PA 38:5

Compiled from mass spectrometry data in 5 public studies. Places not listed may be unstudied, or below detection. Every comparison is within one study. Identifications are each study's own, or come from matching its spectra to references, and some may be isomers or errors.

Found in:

- gastrocnemius muscle (Mus musculus) | 1 study
- heart (Mus musculus) | 1 study
- inner ear (Mus musculus) | 1 study
- brown adipose tissue (Mus musculus) | 1 study
- cerebral cortex (Mus musculus) | 1 study